# Metabolites identified in serum of obese and calorie-restricted mice by positive-mode LC-MS

This list comes from serum of mice fed a high-fat diet to induce obesity and of mice given a calorie-restricted diet, in a study asking how diet-shaped gut microbes influence metabolic dysfunction-associated steatotic liver disease. The authors propose that calorie restriction raises the serotonin metabolite 5-hydroxyindoleacetic acid, which acts on the pregnane X receptor in the liver. Compounds were separated by reverse-phase chromatography and identified in positive ion mode, with samples from both diets considered together.

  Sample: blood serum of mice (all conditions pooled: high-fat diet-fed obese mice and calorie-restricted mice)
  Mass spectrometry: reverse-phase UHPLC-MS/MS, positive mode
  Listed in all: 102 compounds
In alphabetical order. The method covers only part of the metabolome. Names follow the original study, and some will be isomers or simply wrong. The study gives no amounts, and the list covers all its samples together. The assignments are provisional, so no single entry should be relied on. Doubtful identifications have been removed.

1-Methyladenosine; 1-Methylguanosine; 1-Methylhistamine; 5'-Methylthioadenosine; 5-Hydroxyindoleacetic acid; 7-Ketodeoxycholic acid; 7-Methylguanine; Ala-Phe; Alanine; Anserine; Asp-Leu; CAR 10:0; CAR 12:0; CAR 16:0; CAR 16:1.
CAR 2:0; CAR 3:0; CAR 4:0; CAR 4:0;OH; CAR 5:0; CAR 6:0; CAR 8:0; Carnitine; Corticosterone; Creatinine; Daidzein; DG 18:0_18:2; DG 18:1_18:2; Equol; Equol 7-O-glucuronide.
gamma-Glu-Ile; gamma-Glu-Leu; gamma-Glu-Val; Glu-Tyr; Glu-Val; Glycerophosphocholine; Hypoxanthine; Imidazolepropionic acid; Indole-3-propionic acid; Isobutyrylglycine; Kynurenic acid; Kynurenine; Leu-Val; LPC 14:0; LPC 16:0.
LPC 16:1; LPC 17:0; LPC 18:0; LPC 18:1; LPC 18:2; LPC 18:3; LPC 20:3; LPC 20:5; LPC 22:4; LPC 22:5; LPC 22:6; LPE 16:0; LPE 18:0; LPE 18:1; LPE 18:2.
Lysine; Methionine; MG 18:1; N-Formylkynurenine; N1-Acetylspermidine; N1-Methyl-2-pyridone-5-carboxamide; N1-Methyl-4-pyridone-3-carboxamide; N6,N6,N6-Trimethyllysine; Nicotinamide; Ophthalmic acid; Ornithine; p-Cresol glucuronide; PC 15:0_18:2; PC 16:0_16:1; PC 16:0_18:2.
PC 16:0_18:3; PC 16:0_20:5; PC 16:0_22:6; PC 16:1_18:2; PC 18:1_22:5; PE 16:1_18:0; PE 18:0_22:6; PE P-18:0_20:4; Phe-Ile; Phenylacetylglycine; Phenylpropionylglycine; Pipecolic acid; Proline; Pyridoxal; Riboflavin.
S1P; SM 18:1;O2/14:0; SM 34:2;O2; Spermine; Sphingosine; Taurine; Trigonelline; Trimethylamine N-oxide; Tryptophan; Uracil; Val-Leu; Valine.

A run of acylcarnitines, from acetylcarnitine up to palmitoylcarnitine, reflects fatty acid transport into mitochondria. Several names are known products of gut microbes or of microbe–host co-metabolism, including equol (formed from dietary daidzein), trimethylamine N-oxide, imidazolepropionic acid and indole-3-propionic acid. Only names are given, so nothing can be inferred about relative amounts.